Title: FA 24:6

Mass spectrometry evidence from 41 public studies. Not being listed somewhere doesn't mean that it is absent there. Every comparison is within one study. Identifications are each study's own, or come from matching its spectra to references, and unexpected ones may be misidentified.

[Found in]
blood plasma (Homo sapiens) [9 studies]
blood serum (Mus musculus) [7 studies]
blood serum (Homo sapiens) [4 studies]
gastrocnemius muscle (Mus musculus) [2 studies]
liver (Mus musculus) [2 studies]
brain (Mus musculus) [2 studies]
feces (Mus musculus) [2 studies]
colostrum (Homo sapiens) [1 study]
Ramos cells (Homo sapiens) [1 study]
PC-3M cells (Homo sapiens) [1 study]
breast milk (Homo sapiens) [1 study]
patient-derived xenograft tumor (Homo sapiens with Mus musculus) [1 study]
meconium (Homo sapiens) [1 study]
MCF-7 cells (Homo sapiens) [1 study]
MDA-MB-231 cells (Homo sapiens) [1 study]
esophageal squamous cell carcinoma cells (Homo sapiens) [1 study]
glioblastoma xenograft (Homo sapiens with Mus musculus) [1 study]
pancreas (Homo sapiens) [1 study]
intestinal contents (Micropterus salmoides) [1 study]
cecal contents (Mus musculus) [1 study]
lung (Mus musculus) [1 study]
blood plasma (Mus musculus) [1 study]
epididymal white adipose tissue (Mus musculus) [1 study]
skeletal muscle (Mus musculus) [1 study]
visceral white adipose tissue (Mus musculus) [1 study]
embryonic stem cells (Mus musculus) [1 study]
prostate (Mus musculus) [1 study]
placenta (Mus musculus) [1 study]
fetal serum (Mus musculus) [1 study]
quadriceps muscle (Mus musculus) [1 study]
embryonic fibroblasts (Mus musculus) [1 study]
striatum (Mus musculus) [1 study]
blood serum (Rattus norvegicus) [1 study]

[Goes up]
immortalized mouse small intestinal epithelial (MSIE) cells; 2 mM butyrate (2 days) vs untreated: quantified only in butyrate (n=4)
dorsolateral prostate lobes of 24-week-old FVB mice; Hi-MYC vs wild type, both on control diet: 12x (n=6)
dorsolateral prostate lobes of 24-week-old FVB mice; Hi-MYC vs wild type, both on high-fat diet: 19x (n=6)

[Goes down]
blood serum of 87-week-old female C57BL/6J mice; calorie restriction (fasted overnight) vs ad libitum feeding (not fasted): 2.7x (n=8)
blood serum of 87-week-old female C57BL/6J mice; calorie restriction in two meals (fasted overnight) vs ad libitum feeding (not fasted): 2.2x (n=8)
blood serum of 87-week-old female C57BL/6J mice; 4 h time-restricted feeding (fasted overnight) vs ad libitum feeding (not fasted): 1.5x (n=7)
human primary triple-negative breast cancer patient-derived xenograft tumour tissue; chick CAM engraftment vs ex vivo slice culture, day 7: 2.2x (n=3)
feces of female C57BL/6J mice; antibiotic treatment vs untreated: 4x (n=8)
pancreatic tissue from patients with pancreatic ductal adenocarcinoma; PDAC tumor vs non-tumor pancreatic tissue: 3.1x (n=33)